# Oxindole

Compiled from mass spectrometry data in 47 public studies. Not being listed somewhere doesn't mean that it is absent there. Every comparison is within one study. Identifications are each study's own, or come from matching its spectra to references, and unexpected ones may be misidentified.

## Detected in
blood plasma (Homo sapiens)	11 studies
feces (Mus musculus)	8 studies
blood serum (Homo sapiens)	7 studies
feces (Homo sapiens)	6 studies
blood serum (Mus musculus)	5 studies
cecal contents (Mus musculus)	4 studies
urine (Homo sapiens)	3 studies
rumen fluid (Bos taurus)	1 study
blood serum (Bos taurus)	1 study
feces (Felis catus)	1 study
lung (Mus musculus)	1 study
blood plasma (Mus musculus)	1 study
fetal serum (Mus musculus)	1 study
feces (Panthera tigris altaica)	1 study
cecal content (Rattus norvegicus)	1 study
blood serum (Rattus norvegicus)	1 study
blood serum (Sus scrofa)	1 study
heart (Sus scrofa)	1 study

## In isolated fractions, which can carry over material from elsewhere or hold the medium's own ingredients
gut microbiome culture, culture medium (microbial community)	1 study

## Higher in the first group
Envigo (hyperparasitemia-susceptible) vs Jackson (resistant) vendor mice [cecal content of 7-week-old female C57BL/6 mice]: 1.6-fold (n=6)

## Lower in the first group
day 21 vs day 10 of experimental autoimmune myocarditis, vehicle-treated [blood plasma of male BALB/c mice with experimental autoimmune myocarditis]: 1.8-fold (n=6)
acute GvHD onset vs no GvHD, both after allogeneic stem cell transplant [EDTA blood plasma of adults]: 16-fold (n=12)
transplant recipients without GvHD (day 90) vs healthy sibling donors [EDTA blood plasma of adults]: 3.8-fold (n=31)
transplant recipients at acute GvHD onset vs healthy sibling donors [EDTA blood plasma of adults]: 60-fold (n=12)
Charles River (hyperparasitemia-susceptible) vs Jackson (resistant) vendor mice [cecal content of 7-week-old female C57BL/6 mice]: 8.4-fold (n=6)
DSS-induced colitis vs healthy [feces of mice]: 10-fold (n=9)
antibiotic treatment vs untreated [feces of female C57BL/6J mice]: 6.2-fold (n=8)
LPS-induced acute lung injury vs PBS [lung tissue of mice]: 1.5-fold (n=10)